Phosphatidylinositol species in hepatocyte lipid droplets from fed wild-type mice

Hepatocytes were isolated by collagenase perfusion from the livers of male C57BL/6 mice fed lab chow, and their lipid droplets were purified by two rounds of flotation ultracentrifugation. Lipids were extracted and phosphatidylinositol (PI) species were measured by reversed-phase LC-MS in negative ion mode. Species are named by total carbons and double bonds in their two acyl chains. Lipid droplets are a core of neutral lipid wrapped in a phospholipid monolayer, and PI is a minor part of that monolayer.

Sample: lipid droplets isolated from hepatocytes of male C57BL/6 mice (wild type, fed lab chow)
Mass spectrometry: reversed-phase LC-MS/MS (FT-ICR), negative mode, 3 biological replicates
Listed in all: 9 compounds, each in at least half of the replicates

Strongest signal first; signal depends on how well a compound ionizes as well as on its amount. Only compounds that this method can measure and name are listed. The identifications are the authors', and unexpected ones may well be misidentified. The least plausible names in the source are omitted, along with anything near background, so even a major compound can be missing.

PI 38:4
PI 36:4
PI 38:3
PI 38:5
PI 36:2
PI 34:2
PI 36:3
PI 40:6
PI 38:6

A single species, PI 38:4, carries most of the PI signal, with PI 36:4 and PI 38:3 a distant second and third. In animal tissues PI 38:4 is usually built from a stearoyl and an arachidonoyl chain. Highly unsaturated species with 38:6 or 40:6 chains are minor here.